## TG 64:9

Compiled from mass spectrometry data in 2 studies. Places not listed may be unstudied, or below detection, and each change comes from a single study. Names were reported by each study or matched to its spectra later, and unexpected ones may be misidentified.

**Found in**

kidney marrow (Danio rerio)	1 study
ovary (Mytilus edulis)	1 study
testis (Mytilus edulis)	1 study